Serum metabolites in fatal versus asymptomatic COVID-19 (negative ion mode)

Serum was taken from adults with COVID-19 in Hubei, China, in early 2020, after excluding people with major comorbidities. Patients who died after critical illness are compared with infected people without symptoms. Small molecules were profiled by untargeted reversed-phase LC-MS in negative ion mode.

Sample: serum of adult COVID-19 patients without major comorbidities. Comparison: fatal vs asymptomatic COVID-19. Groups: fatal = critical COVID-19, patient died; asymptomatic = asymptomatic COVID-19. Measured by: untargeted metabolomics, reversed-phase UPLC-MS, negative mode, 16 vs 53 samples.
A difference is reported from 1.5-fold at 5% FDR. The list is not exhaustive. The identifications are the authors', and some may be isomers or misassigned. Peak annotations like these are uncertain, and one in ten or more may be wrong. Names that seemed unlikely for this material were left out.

Of 87 compounds tested, 24 were higher and 21 lower in “fatal” than in “asymptomatic”.

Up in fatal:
• Phenylacetylglutamine — 7.3×, 15/16 agree
• Kynurenic acid — 4.7×, 15/16 agree
• Xanthurenic acid — 4.2×, 13/16 agree
• Nicotinuric acid — 4.1×, 15/16 agree
• 3-Methoxy-4-hydroxyphenylglycol sulfate — 3.8×, 16/16 agree
• Tiglylglycine — 3.7×, 14/16 agree
• 4-Hydroxyphenylpyruvic acid — 3.2×, 15/16 agree
• Phenylacetylglycine — 3×, 15/16 agree
• Adrenic acid — 2.9×, 13/16 agree
• Oleic acid — 2.9×, 14/16 agree
• 1-Methyluric acid — 2.8×, 15/16 agree
• Indolelactic acid — 2.8×, 16/16 agree
• Kynurenine — 2.7×, 15/16 agree
• FA 20:1 — 2.7×, 14/16 agree
• 3-Hydroxybutyric acid — 2.5×, 14/16 agree
• N-Acetylphenylalanine — 2.5×, 16/16 agree
• Linoleic acid — 2.4×, 15/16 agree
• 4-Hydroxyphenyllactic acid — 2.2×, 15/16 agree
• EPA — 2×, 12/16 agree
• Isobutyrylglycine — 1.8×, 12/16 agree
• Docosapentaenoic acid — 1.8×, 13/16 agree
• Phenyllactic acid — 1.7×, 15/16 agree
• 4-Acetamidobutanoic acid — 1.6×, 13/16 agree
• 2-Hydroxyglutaric acid — 1.6×, 16/16 agree

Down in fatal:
• N-Acetylornithine — 13×, 16/16 agree
• Aspartic acid — 6.3×, 16/16 agree
• Taurine — 5×, 15/16 agree
• Glycochenodeoxycholic acid — 4.4×, 15/16 agree
• Azelaic acid — 3.2×, 16/16 agree
• Inosine — 3.1×, 13/16 agree
• Cinnamoylglycine — 3×, 12/16 agree
• Dodecanedioic acid — 2.8×, 14/16 agree
• Taurochenodeoxycholic acid — 2.6×, 14/16 agree
• Ornithine — 2.3×, 15/16 agree
• Uric acid — 2×, 16/16 agree
• Histidine — 2×, 16/16 agree
• Glutamic acid — 1.9×, 16/16 agree
• Cystine — 1.9×, 14/16 agree
• Uridine — 1.9×, 15/16 agree
• Glycocholic acid — 1.8×, 13/16 agree
• Tryptophan — 1.8×, 15/16 agree
• Hypoxanthine — 1.7×, 14/16 agree
• Androsterone glucuronide — 1.7×, 13/16 agree
• Xanthine — 1.7×, 15/16 agree
• Indole-3-acetic acid — 1.6×, 14/16 agree

Tryptophan breakdown products rise in fatal cases: kynurenine, kynurenic acid and xanthurenic acid. Tryptophan itself falls. Ornithine, N-acetylornithine, glutamate and glycine- or taurine-conjugated bile acids are lower, and the ketone body 3-hydroxybutyrate is higher. Treatment and feeding in intensive care may contribute to these differences.